Title: Cer 38:2;O2

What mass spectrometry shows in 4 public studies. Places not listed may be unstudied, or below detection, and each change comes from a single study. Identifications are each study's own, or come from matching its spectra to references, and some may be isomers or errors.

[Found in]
- breast milk (Homo sapiens)	1 study
- blood plasma (Homo sapiens)	1 study
- esophageal squamous cell carcinoma cells (Homo sapiens)	1 study
- gastrocnemius muscle (Mus musculus)	1 study